# Leaf metabolites in the Arabidopsis cdk8 Mediator mutant versus wild type 72 h after Pseudomonas syringae infection

CDK8 is the kinase of Mediator's detachable kinase module, which modulates how Mediator engages RNA polymerase II. In this study cdk8 plants were more susceptible than wild type to Pseudomonas syringae pv. tomato DC3000. Leaves of Col-0 and cdk8 T-DNA mutant plants were infiltrated with the bacterium, harvested 72 hours later and profiled by reverse-phase LC-MS in positive ion mode.

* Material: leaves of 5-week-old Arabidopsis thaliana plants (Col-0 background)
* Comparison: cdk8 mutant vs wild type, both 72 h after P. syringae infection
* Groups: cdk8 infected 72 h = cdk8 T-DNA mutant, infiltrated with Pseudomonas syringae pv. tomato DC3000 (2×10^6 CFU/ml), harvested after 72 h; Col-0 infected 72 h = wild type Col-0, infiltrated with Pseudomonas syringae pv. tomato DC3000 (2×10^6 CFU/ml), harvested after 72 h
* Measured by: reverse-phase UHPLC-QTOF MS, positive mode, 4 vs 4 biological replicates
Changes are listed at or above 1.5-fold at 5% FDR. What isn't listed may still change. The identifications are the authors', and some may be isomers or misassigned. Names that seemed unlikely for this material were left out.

Of 44 compounds tested, 30 were higher and 1 lower in “cdk8 infected 72 h” than in “Col-0 infected 72 h”.

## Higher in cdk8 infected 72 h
Metabolite	Fold change	Replicates agreeing	q
LPC 18:3	6.9x	4/4	4e-07
Methionine	5.2x	4/4	1e-06
LPC 16:0	4.8x	4/4	2e-05
LPE 16:0	4.7x	4/4	0.0001
Phe-Glu	3.7x	4/4	1e-05
LPC 18:0	3.7x	4/4	0.0008
LPC 18:1	3.6x	4/4	4e-05
gamma-Glu-Leu	3.5x	4/4	1e-05
Pipecolic acid	3.4x	4/4	2e-06
LPC 18:2	3.3x	4/4	6e-06
gamma-Glu-Ile	3.1x	4/4	1e-05
Hypoxanthine	3x	4/4	1e-05
LPE 18:2	3x	4/4	1e-05
Tryptophan	2.9x	4/4	1e-05
Tyrosine	2.7x	4/4	1e-05
Jasmonoylisoleucine	2.6x	4/4	0.0002
Ile-Ile	2.4x	4/4	1e-05
GABA	2.3x	4/4	0.0001
Arginine	2.3x	4/4	6e-05
Phe-Val	2.1x	4/4	3e-05
Proline	2x	4/4	0.001
Sinapic acid	2x	4/4	3e-05
5'-Methylthioadenosine	2x	4/4	0.0002
Asp-Leu	1.9x	4/4	0.0001
Leucine	1.9x	4/4	0.0002
Guanosine	1.8x	4/4	0.0001
Isoleucine	1.8x	4/4	0.0003
Phenylalanine	1.7x	4/4	0.0001
Ile-Leu	1.6x	4/4	0.0006
Succinyladenosine	1.5x	4/4	0.0008

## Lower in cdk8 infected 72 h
Name	Fold change	Replicates agreeing	q
Citrulline	1.8x	4/4	0.0002

Most detected compounds are higher in infected cdk8 leaves. The largest increases are in lysophosphatidylcholines and lysophosphatidylethanolamines, methionine, gamma-glutamyl and other small dipeptides, and pipecolic acid, which point to membrane lipid turnover and protein breakdown; citrulline is lower. Because this mutant is more susceptible, much of the shift may reflect more advanced tissue damage rather than a direct effect of CDK8 on these pathways.